## Metabolites annotated in human serum from adults with and without knee osteoarthritis (negative-ion LC-MS)

Fasting serum was collected from adults aged 50 or older, some with knee osteoarthritis and some matched controls without it, as part of a study linking diet, gut microbiota and blood metabolites. Metabolites were extracted with methanol and acetonitrile, separated by reverse-phase liquid chromatography and detected by high-resolution mass spectrometry in negative-ion mode. Names were assigned by matching masses and fragment spectra to reference libraries, so they are putative annotations rather than confirmed identities.

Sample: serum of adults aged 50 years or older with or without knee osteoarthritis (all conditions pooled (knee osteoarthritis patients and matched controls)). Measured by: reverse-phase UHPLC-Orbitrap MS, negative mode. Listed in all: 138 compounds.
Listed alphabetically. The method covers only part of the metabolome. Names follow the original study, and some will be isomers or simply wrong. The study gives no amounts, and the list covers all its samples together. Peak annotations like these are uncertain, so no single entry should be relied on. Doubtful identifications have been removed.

- 1,3,7-Trimethyluric acid
- 1,7-Dimethyluric acid
- 12-HETE
- 2-Hydroxybutyric acid
- 2-Hydroxyisocaproic acid
- 2-Methylbutyrylglycine
- 2-Oxoglutaric acid
- 3-(3-Hydroxyphenyl)propionic acid sulfate
- 3-Hydroxybutyric acid
- 3-Hydroxydecanoic acid
- 3-Hydroxydodecanoic acid
- 3-Methyl-2-oxobutanoic acid
- 4-Ethylphenyl sulfate
- 4-Hydroxyphenyllactic acid
- 4-Pyridoxic acid
- 5-Hydroxyindoleacetic acid
- 9S,10R-DiHOME
- Acetaminophen glucuronide
- Acetaminophen sulfate
- Ala-Phe
- Androstenediol 3-sulfate
- Androsterone glucuronide
- Arachidonic acid
- Azelaic acid
- Biliverdin
- Caffeic acid 3-sulfate
- CAR DC8:0
- Cer 32:1;O2
- Cer 34:1;O2
- Cer 34:2;O2
- Cer 36:1;O2
- Cholic acid
- Citric acid
- CMPF
- Dehydroepiandrosterone sulfate
- Deoxycholic acid
- Docosahexaenoic acid
- Dodecanedioic acid
- Etiocholanolone sulfate
- FA 22:5
- Glu-Leu
- Gluconic acid
- Glutamic acid
- Gly-Glu
- Gly-Leu
- Gly-Val
- Glyceric acid
- Glycocholic acid
- Hexadecanedioic acid
- Hippuric acid
- Homovanillic acid sulfate
- Hydroquinone sulfate
- Indolelactic acid
- Indoxyl sulfate
- Inosine
- Leu-Ala
- Leu-Gly
- LPC 14:0
- LPC 15:0
- LPC 16:0
- LPC 17:0
- LPC 18:0
- LPC 18:2
- LPC 20:2
- LPC 20:4
- LPC 20:5
- LPC O-16:0
- LPC O-18:0
- LPE 16:0
- LPE 18:0
- LPE 18:1
- LPE 18:2
- LPE 20:3
- LPE 20:4
- LPE 22:6
- LPI 18:0
- Malic acid
- N-Acetylasparagine
- N-Acetylglutamine
- N-Acetylleucine
- N-Acetylmethionine
- N-Acetylphenylalanine
- N-Acetyltyrosine
- N-Acetylvaline
- p-Cresol glucuronide
- p-Cresol sulfate
- Pantothenic acid
- PC 16:0_22:6
- PC 16:1_22:6
- PC 17:0_18:1
- PC 17:0_18:2
- PC 18:0_18:1
- PC 18:0_20:3
- PC 18:0_20:4
- PC 18:0_22:6
- PC 38:2
- PC O-16:0/20:4
- PC O-18:0/20:4
- PC O-18:1/16:0
- PC O-18:1/20:4
- PE 16:0_18:1
- PE 18:0_20:3
- PE 36:1
- PE 36:2
- PE 38:4
- PE O-16:1/18:1
- PE O-16:1/18:2
- PE O-16:1/20:4
- PE O-18:1/18:2
- PE O-18:1/20:4
- PE O-18:1/22:6
- Phenol sulfate
- Phenylacetylglutamine
- Phenyllactic acid
- Phosphate
- PI 36:2
- Pro-Glu
- Pro-Leu
- Pseudouridine
- Pyruvic acid
- S1P
- Sebacic acid
- Ser-Leu
- Ser-Phe
- Ser-Val
- SM 18:1;O2/16:0
- Suberic acid
- Succinic acid
- Taurine
- Tetradecanedioic acid
- Thr-Ile
- Thr-Val
- Threonic acid
- Undecanedioic acid
- Uric acid
- Urocanic acid
- Val-Leu
- Val-Val

The list includes several compounds made by gut bacteria or from microbial products, such as indoxyl sulfate, p-cresol sulfate and glucuronide, phenylacetylglutamine, hippuric acid and 4-ethylphenyl sulfate. Diet and medication also leave traces, including caffeine breakdown products and acetaminophen conjugates. Lysophospholipids, phospholipids, ceramides, arachidonic acid and its oxidized product 12-HETE make up much of the remainder.